Colon metabolites in mice with DSS colitis treated with fisetin versus untreated

Mice with dextran sulfate sodium (DSS)-induced acute colitis were either given fisetin, a plant flavonol with antioxidant and anti-inflammatory activity, or left untreated, and their colons were profiled by untargeted liquid chromatography-mass spectrometry in positive ion mode. The study links fisetin's protective effect to shifts in gut bacteria and their fatty acid metabolism. Both groups had colitis, so this comparison shows the effect of treatment rather than of disease.

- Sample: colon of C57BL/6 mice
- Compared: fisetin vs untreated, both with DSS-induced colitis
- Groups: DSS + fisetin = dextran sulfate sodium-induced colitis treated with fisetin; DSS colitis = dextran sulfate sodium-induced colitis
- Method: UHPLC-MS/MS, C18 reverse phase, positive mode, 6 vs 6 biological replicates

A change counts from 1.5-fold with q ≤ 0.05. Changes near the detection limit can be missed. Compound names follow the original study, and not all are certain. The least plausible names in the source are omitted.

Of 140 compounds compared, 6 were higher and 1 lower in “DSS + fisetin” than in “DSS colitis”.

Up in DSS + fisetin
- Fisetin | 18-fold, 6/6 agree
- 4-Guanidinobutanoic acid | 6.8-fold, 6/6 agree
- Guanidoacetic acid | 3.9-fold, 6/6 agree
- N-Acetylvaline | 3-fold, 6/6 agree
- N-Acetylneuraminic acid | 2.7-fold, 6/6 agree
- Betaine | 2.4-fold, 6/6 agree

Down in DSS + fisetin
- Kynurenine | 4.1-fold, 5/6 agree

Fisetin itself rises about 18-fold, consistent with the compound reaching the colon. Kynurenine, a tryptophan metabolite produced by an enzyme that inflammation induces, is lower with treatment, while two guanidino compounds, 4-guanidinobutanoic acid and guanidoacetic acid, are higher.